**Polar metabolites in red blood cells of young adult humans (positive-mode LC-MS)**

Red blood cells were separated from venous blood of healthy young adults by low-speed centrifugation and quenched immediately in cold methanol. Polar metabolites were measured by hydrophilic-interaction LC-MS in positive ion mode, which favours amino acids, carnitines and other nitrogen-containing compounds.

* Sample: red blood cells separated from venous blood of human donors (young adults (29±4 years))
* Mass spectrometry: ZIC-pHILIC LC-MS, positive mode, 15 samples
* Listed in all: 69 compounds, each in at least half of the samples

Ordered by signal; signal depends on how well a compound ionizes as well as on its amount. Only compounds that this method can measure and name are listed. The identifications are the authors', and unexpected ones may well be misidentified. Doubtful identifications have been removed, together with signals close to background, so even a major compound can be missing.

compound	detected in
Glutathione disulfide	15/15
ATP	15/15
Ergothioneine	15/15
CAR 2:0	15/15
Carnitine	15/15
Phenylalanine	15/15
CAR 3:0	15/15
Stachydrine	15/15
ADP	15/15
Creatine	15/15
Arginine	15/15
Hypaphorine	15/15
NAD+	15/15
Trimethyllysine	15/15
Caffeine	15/15
Tryptophan	15/15
AMP	15/15
Glycerophosphocholine	15/15
Tyrosine	15/15
Citrulline	15/15
N-Acetylglucosamine	15/15
GTP	15/15
Histidine	15/15
CAR 10:0	15/15
CAR 4:0	15/15
1-Methylhistidine	15/15
Ophthalmic acid	15/15
CAR 5:0	15/15
Nicotinamide	15/15
S-Methylergothioneine	13/15
Glucosamine	15/15
3-Carboxypropyl trimethylammonium	15/15
NADP+	15/15
Betaine	15/15
CAR 8:0	15/15
Pantothenic acid	15/15
CAR 12:0	15/15
CDP-choline	15/15
1-Methyladenosine	15/15
CAR 6:0	14/15
GDP-glucose	15/15
Methyllysine	15/15
Hippuric acid	15/15
Adenine	15/15
Dimethyllysine	15/15
Kynurenine	15/15
S-Adenosylhomocysteine	15/15
Cytidine	15/15
IMP	15/15
Phosphocreatine	15/15
CAR 14:0	15/15
UDP	15/15
N-Acetylornithine	15/15
Dimethylguanosine	15/15
S-Adenosylmethionine	15/15
Hercynine	15/15
CDP-ethanolamine	15/15
N-Acetylglutamic acid	15/15
1-Methylguanosine	15/15
Adenosine	15/15
N2-Acetyllysine	15/15
N-Acetylcarnosine	15/15
Carnosine	15/15
N-Acetylleucine	15/15
N6-Acetyllysine	15/15
N-Acetylarginine	15/15
CTP	15/15
Argininosuccinic acid	15/15
4-Guanidinobutanoic acid	12/15

Glutathione disulfide, ATP and ergothioneine lead the list; ergothioneine is a diet-derived antioxidant that red cells take up and retain through a dedicated transporter. Some of the disulfide may come from oxidation of reduced glutathione during handling. Caffeine, stachydrine and hypaphorine come from the diet, and the acylcarnitines may partly reflect plasma carried along in the unwashed fraction.